5-Acetamidovaleric acid

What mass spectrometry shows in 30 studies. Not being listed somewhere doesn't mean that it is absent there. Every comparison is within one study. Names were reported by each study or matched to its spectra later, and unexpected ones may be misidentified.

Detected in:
• feces (Homo sapiens): 6 studies
• feces (Mus musculus): 5 studies
• blood plasma (Homo sapiens): 2 studies
• cecal contents (Mus musculus): 2 studies
• blood serum (Mus musculus): 2 studies
• feces (Bos taurus): 1 study
• cecal contents (Gallus gallus): 1 study
• blood serum (Homo sapiens): 1 study
• saliva (Homo sapiens): 1 study
• urine (Homo sapiens): 1 study
• intestinal contents (Mus musculus): 1 study
• colon contents (Mus musculus): 1 study
• feces (Mus musculus with Saccharomyces boulardii): 1 study
• blood serum (Rattus norvegicus): 1 study
• cecal contents (Rattus norvegicus): 1 study
• urine (Rattus norvegicus): 1 study
• feces (Rattus norvegicus): 1 study
• feces (Sus scrofa): 1 study

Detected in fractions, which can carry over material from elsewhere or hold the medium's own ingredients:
• duodenum, mucus (Camelus bactrianus): 1 study
• jejunum, mucus (Camelus bactrianus): 1 study

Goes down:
• cecal contents of C57 mice | DSS-induced colitis vs healthy control | 3.4× (n=8)